**Metabolites of young Dioscorea polystachya (Chinese yam) bulbils at initiation, negative-mode LC-MS**

Bulbils are small aerial tubers that form in the leaf axils of Chinese yam and serve both as starch-storing organs and as propagules for new plants. Bulbils of the Tiegun cultivar, grown in the field, were harvested at the initiation stage, 70 days after planting, frozen, and extracted with aqueous methanol for untargeted reversed-phase LC-MS in negative ion mode.

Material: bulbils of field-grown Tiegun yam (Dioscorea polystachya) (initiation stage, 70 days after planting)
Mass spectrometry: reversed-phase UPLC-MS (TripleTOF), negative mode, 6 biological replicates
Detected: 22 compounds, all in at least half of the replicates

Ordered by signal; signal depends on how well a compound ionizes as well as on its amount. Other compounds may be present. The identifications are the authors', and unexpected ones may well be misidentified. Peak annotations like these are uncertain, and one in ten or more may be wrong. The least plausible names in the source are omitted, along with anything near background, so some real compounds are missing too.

FA 18:1;O3
13-HODE
Malic acid
DGMG 18:3
LPC 18:2
Pseudouridine
Galactose
Diosgenin 3-[glucosyl-(1->4)-rhamnosyl-(1->4)-glucoside]
Val-Leu
Phosphate
Leu-Pro
Ile-Ser
Azelaic acid
Ala-Val
Succinic acid
Thr-Ile
Met-Leu
MGMG 16:3
Histidine
Asp-Leu
Serine
UDP-glucose

Oxidized C18 fatty acids lead the list, with trihydroxy-octadecenoic acid far above 13-HODE, followed by malic acid and the galactolipid DGMG 18:3. A diosgenin triglycoside is detected, consistent with the steroidal saponins that characterize Dioscorea species. Several short dipeptides also appear, as expected for actively growing tissue.